Polar serum metabolites in women and men with COVID-19 and in uninfected healthcare workers

Serum was taken from adults admitted to hospital with PCR-confirmed SARS-CoV-2 infection before any intensive care, tocilizumab or high-dose corticosteroids. Controls were uninfected healthcare workers at the same hospital, sampled in the same weeks. Most patients had received hydroxychloroquine and a few remdesivir. Small polar metabolites were profiled by untargeted HILIC liquid chromatography–mass spectrometry in negative ion mode, with women and men kept as separate groups.

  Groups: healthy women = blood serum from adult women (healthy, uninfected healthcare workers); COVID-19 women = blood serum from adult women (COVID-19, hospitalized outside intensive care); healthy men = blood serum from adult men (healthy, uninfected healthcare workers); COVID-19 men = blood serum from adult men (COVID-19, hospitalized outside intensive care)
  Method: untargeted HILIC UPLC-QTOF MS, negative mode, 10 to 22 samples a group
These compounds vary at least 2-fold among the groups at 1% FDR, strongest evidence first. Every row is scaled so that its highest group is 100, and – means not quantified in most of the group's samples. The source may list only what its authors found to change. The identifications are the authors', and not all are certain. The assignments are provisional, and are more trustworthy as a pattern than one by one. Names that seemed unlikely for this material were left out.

compound	healthy women	COVID-19 women	healthy men	COVID-19 men
3-Methylxanthine	100	21	90	5
2,3-Dihydroxybenzoic acid	55	29	100	18
Glycochenodeoxycholic acid 7-sulfate	27	53	51	100
S-Sulfocysteine	31	100	33	95
Glutamic acid	46	72	40	100

3-Methylxanthine, a caffeine breakdown product, peaks in the healthy groups and is much lower in patients of both sexes, most likely because hospitalized patients drink little or no coffee. 2,3-Dihydroxybenzoic acid, which comes from diet and salicylate metabolism, follows a similar pattern. S-sulfocysteine is highest in patients of both sexes.